Amino acids and biogenic amines in serum from healthy adults

Serum from healthy adults, the control group of a chronic hepatitis B study, was analysed on a targeted amine platform. Amines were derivatized with the AccQ-Tag reagent and measured by UPLC-MS/MS. Protein-bound thiols were released by reduction with TCEP before extraction, so the thiol values represent total rather than free forms.

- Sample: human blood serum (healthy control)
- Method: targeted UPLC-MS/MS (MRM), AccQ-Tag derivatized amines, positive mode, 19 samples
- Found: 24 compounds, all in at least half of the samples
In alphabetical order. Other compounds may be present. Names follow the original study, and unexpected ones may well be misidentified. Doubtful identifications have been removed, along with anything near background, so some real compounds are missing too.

- 2-Aminobutyric acid
- 3-Aminoisobutyric acid
- 4-Hydroxyproline
- Asparagine
- Aspartic acid
- beta-Alanine
- Citrulline
- Cystathionine
- Cysteine
- Ethanolamine
- gamma-Glu-Gln
- Glutathione
- Gly-Gly
- Histamine
- Isoleucine
- Kynurenine
- Leucine
- Methionine sulfoxide
- Phenylalanine
- Phosphoethanolamine
- Pipecolic acid
- S-Methylcysteine
- Saccharopine
- Sarcosine

Many of the detected compounds belong to sulfur amino acid metabolism: cystathionine, cysteine, glutathione, methionine sulfoxide and S-methylcysteine. Saccharopine and pipecolic acid are intermediates of lysine degradation. The list also includes dipeptides such as gamma-glutamylglutamine and glycylglycine, along with phospholipid head-group precursors such as ethanolamine and phosphoethanolamine.